# TG 18:1_18:1_18:3

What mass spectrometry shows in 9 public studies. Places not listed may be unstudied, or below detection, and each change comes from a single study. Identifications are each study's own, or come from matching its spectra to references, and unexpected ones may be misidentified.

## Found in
  liver (Mus musculus) | 3 studies
  wing (Bombyx mori) | 1 study
  breast milk (Homo sapiens) | 1 study
  blood plasma (Homo sapiens) | 1 study
  cerebral cortex (Homo sapiens) | 1 study
  milk (Mus musculus) | 1 study
  colon contents (Mus musculus) | 1 study
  colon contents (Mus musculus with Trichinella spiralis) | 1 study

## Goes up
  methionine-choline deficient diet vs control diet [liver of mice]: 3.7× (n=6)